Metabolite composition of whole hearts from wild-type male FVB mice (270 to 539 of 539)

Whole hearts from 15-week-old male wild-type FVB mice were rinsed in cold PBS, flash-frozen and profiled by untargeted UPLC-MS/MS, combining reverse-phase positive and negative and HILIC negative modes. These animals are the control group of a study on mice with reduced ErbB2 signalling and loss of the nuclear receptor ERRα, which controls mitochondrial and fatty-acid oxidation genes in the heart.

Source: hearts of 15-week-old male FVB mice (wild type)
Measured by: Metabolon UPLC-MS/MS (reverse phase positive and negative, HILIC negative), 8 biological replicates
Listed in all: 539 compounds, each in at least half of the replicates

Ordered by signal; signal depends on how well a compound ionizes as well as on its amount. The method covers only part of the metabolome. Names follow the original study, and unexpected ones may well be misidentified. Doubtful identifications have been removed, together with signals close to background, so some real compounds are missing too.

| Name | Detected in |
| --- | --- |
| LPG 18:1 (tentative) | 8/8 |
| PE P-18:0/18:1 | 8/8 |
| CMP | 8/8 |
| Glutaric acid | 8/8 |
| Argininosuccinic acid | 8/8 |
| Maltose | 8/8 |
| N-Monomethylarginine | 8/8 |
| N-Stearoyltaurine | 8/8 |
| Hippuric acid | 8/8 |
| 2-Aminoadipic acid | 8/8 |
| Homocitrulline | 8/8 |
| Dihydroxyacetone phosphate | 8/8 |
| Mannose 6-phosphate | 8/8 |
| CAR 5:0 | 8/8 |
| Arabitol or Xylitol | 8/8 |
| LPE P-18:1 (tentative) | 8/8 |
| Orotidine | 8/8 |
| Pyridoxamine 5'-phosphate | 8/8 |
| Phenol sulfate | 8/8 |
| Succinimide | 8/8 |
| CAR 5:1 | 8/8 |
| Pro-Gly | 8/8 |
| N-Acetylthreonine | 8/8 |
| Orotic acid | 8/8 |
| Deoxycytidine | 8/8 |
| PC 18:0_18:0 | 8/8 |
| PI 16:0_20:4 (tentative) | 8/8 |
| Adenosine 3',5'-diphosphate | 8/8 |
| Sedoheptulose 7-phosphate | 8/8 |
| PC 16:0_18:3 (tentative) | 8/8 |
| Cer 18:0;O2/16:0 | 8/8 |
| CDP-choline | 8/8 |
| Tartronic acid | 8/8 |
| LPI 18:2 (tentative) | 8/8 |
| Benzoic acid | 8/8 |
| N-Palmitoyltaurine | 8/8 |
| 12,13-DiHOME | 8/8 |
| N-Formylmethionine | 8/8 |
| Spermidine | 8/8 |
| N-Acetylneuraminic acid | 8/8 |
| N-Oleoyl taurine | 8/8 |
| PE 18:2_18:2 (tentative) | 8/8 |
| Methylguanidine | 8/8 |
| 3-Hydroxydecanoic acid | 8/8 |
| CDP-ethanolamine | 8/8 |
| FA 12:1 | 8/8 |
| Inositol 1-phosphate | 8/8 |
| Catechol sulfate | 8/8 |
| 1,5-Anhydroglucitol | 8/8 |
| Isocitric acid | 8/8 |
| Ribulose or Xylulose | 8/8 |
| 9,10-DiHOME | 8/8 |
| UDP-galactose | 8/8 |
| LPA 16:0 | 8/8 |
| Stearoyl ethanolamide | 8/8 |
| N-Glycolylneuraminic acid | 8/8 |
| 16-Hydroxyhexadecanoic acid | 8/8 |
| Guanidinoethyl sulfonate | 8/8 |
| Adenosine 2'-phosphate | 8/8 |
| LPI 16:0 (tentative) | 8/8 |
| 3'-AMP | 8/8 |
| 4-Hydroxybutyric acid | 8/8 |
| Gluconic acid | 8/8 |
| Acetylcholine | 8/8 |
| Oleoylcholine | 8/8 |
| Betaine aldehyde | 8/8 |
| PC 18:2_18:3 (tentative) | 8/8 |
| Homostachydrine (tentative) | 8/8 |
| Indoxyl sulfate | 8/8 |
| Pyridoxal | 8/8 |
| PE P-18:1/18:1 (tentative) | 8/8 |
| Tricarballylic acid | 8/8 |
| MG 22:6 (tentative) | 4/8 |
| UDP-glucose | 8/8 |
| Homoarginine | 8/8 |
| N-Acetylmethionine sulfoxide | 8/8 |
| 7-Hydroxycholesterol | 8/8 |
| N-Acetylaspartylglutamic acid | 8/8 |
| N-Acetylserine | 8/8 |
| Thymidine | 8/8 |
| Sphinganine | 8/8 |
| Phosphoenolpyruvic acid | 8/8 |
| N-Acetylalanine | 8/8 |
| Caproic acid | 8/8 |
| 1-Methyladenosine | 8/8 |
| Sulfate (tentative) | 8/8 |
| Xanthosine 5'-monophosphate | 8/8 |
| SM 18:1;O2/14:0 or SM 16:1;O2/16:0 (tentative) | 8/8 |
| Galactitol | 8/8 |
| S-Adenosylhomocysteine | 8/8 |
| Adenylosuccinic acid | 8/8 |
| N-Acetylglucosamine 6-phosphate | 8/8 |
| Campesterol | 8/8 |
| p-Cresol sulfate | 8/8 |
| MG 20:3 | 8/8 |
| CMP-N-acetylneuraminic acid | 8/8 |
| Cholest-4-en-3-one | 8/8 |
| Equol sulfate | 8/8 |
| N-Acetylglutamine | 8/8 |
| Cystathionine | 8/8 |
| N-Acetylglutamic acid | 8/8 |
| Caprylic acid | 8/8 |
| Thiamine monophosphate | 8/8 |
| 3-Hydroxyisovaleric acid | 8/8 |
| CAR 18:2 (tentative) | 8/8 |
| Nicotinamide N-oxide | 8/8 |
| LPI 18:1 (tentative) | 8/8 |
| NMN | 8/8 |
| Pyridoxamine | 8/8 |
| Putrescine | 8/8 |
| 2-Methylcitric acid or Homocitric acid | 8/8 |
| 1-Methylimidazoleacetic acid | 8/8 |
| Nicotinic acid | 8/8 |
| Kynurenine | 8/8 |
| N1-Methyl-2-pyridone-5-carboxamide | 8/8 |
| Ile-Gly | 8/8 |
| Ketoleucine | 8/8 |
| Imidazolelactic acid | 8/8 |
| Palmitoylcholine | 8/8 |
| LPA 20:4 | 8/8 |
| Glucuronic acid | 8/8 |
| Imidazoleacetic acid | 8/8 |
| Succinyladenosine | 8/8 |
| 3-Hydroxyoctanoic acid | 8/8 |
| MG 20:2 | 8/8 |
| His-Ala | 8/8 |
| Sarcosine | 6/8 |
| 4-Hydroxynonenal glutathione | 8/8 |
| Methylsuccinoylcarnitine | 7/8 |
| 3-Aminoisobutyric acid | 5/8 |
| N-Acetylmethionine | 8/8 |
| PS 18:0_18:1 | 8/8 |
| N-Acetylasparagine | 8/8 |
| Mannose | 8/8 |
| MG 18:3 | 7/8 |
| Benzoylcarnitine (tentative) | 8/8 |
| Guanidoacetic acid | 8/8 |
| CAR 14:0 | 8/8 |
| Gly-Leu | 8/8 |
| Guanine | 8/8 |
| Azelaic acid | 8/8 |
| 2-Hydroxydecanoic acid | 8/8 |
| 2-Hydroxyadipic acid | 8/8 |
| UDP-glucuronic acid | 8/8 |
| gamma-Glu-Glu | 8/8 |
| CAR 16:1 (tentative) | 8/8 |
| N-Acetylglucosamine 1-phosphate | 8/8 |
| Isovalerylglycine | 8/8 |
| Uric acid | 8/8 |
| LPC 18:3 (tentative) | 8/8 |
| C-Glycosyltryptophan | 8/8 |
| Imidazolepropionic acid | 8/8 |
| Pro-Hyp | 7/8 |
| alpha-Tocopherol | 8/8 |
| Xanthosine | 8/8 |
| Pseudouridine | 8/8 |
| Indolelactic acid | 8/8 |
| Isovalerylcarnitine | 8/8 |
| gamma-Glu-Leu | 8/8 |
| Thiamine pyrophosphate | 8/8 |
| Phe-Gly | 8/8 |
| 5-Hydroxylysine | 8/8 |
| Pyridoxal 5'-phosphate | 8/8 |
| Cinnamoylglycine | 8/8 |
| Eicosapentaenoylcholine | 8/8 |
| PC 16:1_18:3 (tentative) | 8/8 |
| Fructose | 8/8 |
| Indole-3-propionic acid | 8/8 |
| Cystine | 8/8 |
| Chiro-inositol | 8/8 |
| Hexanoylglycine | 8/8 |
| gamma-Glu-Val | 7/8 |
| Hypaphorine | 6/8 |
| 2-Hydroxy-3-methylbutyric acid | 8/8 |
| Glutathione | 8/8 |
| Nicotinamide riboside | 8/8 |
| Ribitol | 8/8 |
| 1-Pyrroline-5-carboxylic acid | 5/8 |
| Val-Gly | 8/8 |
| 2-Aminophenol sulfate | 8/8 |
| Cysteine | 8/8 |
| N-Formylphenylalanine | 8/8 |
| Glutarylcarnitine | 5/8 |
| Phenyllactic acid | 7/8 |
| 3-Ureidopropionic acid | 8/8 |
| Phe-Ala | 8/8 |
| epsilon-(gamma-Glutamyl)lysine | 8/8 |
| FMN | 8/8 |
| Deoxyuridine | 8/8 |
| Riboflavin | 8/8 |
| N-Acetylleucine | 8/8 |
| 3-Hydroxyhexanoic acid | 8/8 |
| LacCer 18:1;O2/16:0 | 8/8 |
| Thioproline | 8/8 |
| LPC 24:0 | 8/8 |
| Methionine sulfone | 8/8 |
| Maltotriose | 8/8 |
| N-Methylproline | 7/8 |
| 1-(3-Aminopropyl)-2-pyrrolidone | 8/8 |
| N-Acetylhistidine | 8/8 |
| Isobutyrylglycine | 8/8 |
| 5-Methylcytidine | 8/8 |
| N-Acetylarginine | 8/8 |
| 4-Vinylphenol sulfate | 8/8 |
| PA 16:0_18:2 (tentative) | 6/8 |
| Ophthalmic acid | 8/8 |
| N6-Acetyllysine | 8/8 |
| N-Acetylphenylalanine | 8/8 |
| Val-Leu | 8/8 |
| Leu-Gly | 8/8 |
| 4-Hydroxyphenylpyruvic acid | 8/8 |
| 4-Hydroxyglutamic acid | 6/8 |
| Heptanoic acid | 6/8 |
| AICAR | 8/8 |
| Gly-Val | 8/8 |
| 3-(3-Hydroxyphenyl)propionic acid sulfate | 8/8 |
| Ala-Leu | 8/8 |
| 2,3-Dihydroxyisovaleric acid | 8/8 |
| beta-Sitosterol | 7/8 |
| Cytosine | 6/8 |
| Acetyl-CoA | 8/8 |
| Sebacic acid | 8/8 |
| dCMP | 8/8 |
| S-Sulfocysteine | 8/8 |
| CAR 12:0 | 8/8 |
| gamma-Glu-Thr (tentative) | 8/8 |
| dAMP | 8/8 |
| o-Cresol sulfate | 8/8 |
| S-Methylcysteine | 8/8 |
| N-Methylpipecolic acid | 7/8 |
| Leu-Ala | 7/8 |
| 6-Phosphogluconic acid | 8/8 |
| N-Acetylglucosaminylasparagine | 8/8 |
| HexCer 18:1;O2/18:0 | 8/8 |
| Cysteinesulfinic acid | 7/8 |
| Taurocholic acid | 5/8 |
| p-Cresol glucuronide (tentative) | 8/8 |
| Methyl glucopyranoside | 8/8 |
| NAD+ | 7/8 |
| CAR 8:0 | 8/8 |
| Deoxyinosine | 8/8 |
| Deoxyadenosine | 8/8 |
| Ascorbic acid | 7/8 |
| Phytosphingosine | 8/8 |
| Phenylpropionylglycine | 6/8 |
| Carboxyethyl-GABA | 6/8 |
| Thymine | 8/8 |
| ADP-ribose | 6/8 |
| Ferulic acid 4-sulfate | 8/8 |
| 3'-Dephospho-acetyl-CoA | 8/8 |
| N-Acetylisoleucine | 8/8 |
| gamma-Glu-Ile (tentative) | 6/8 |
| gamma-Glu-Gln | 8/8 |
| Spermine | 8/8 |
| Pyroglutamine (tentative) | 6/8 |
| dTMP | 8/8 |
| Tauromuricholic acid | 4/8 |
| Biopterin | 8/8 |
| Pantetheine 4'-phosphate | 8/8 |
| S-Methylglutathione | 7/8 |
| Deoxyguanosine | 8/8 |
| N-Acetylvaline | 7/8 |
| Leu-Gln (tentative) | 6/8 |
| gamma-Glu-His | 7/8 |
| Corticosterone | 5/8 |
| 5-Methyl-2'-deoxycytidine | 4/8 |
| 4-Methylcatechol sulfate | 6/8 |
| 5-Methyluridine | 8/8 |
| Indole-3-carboxylic acid | 8/8 |
| Equol glucuronide | 5/8 |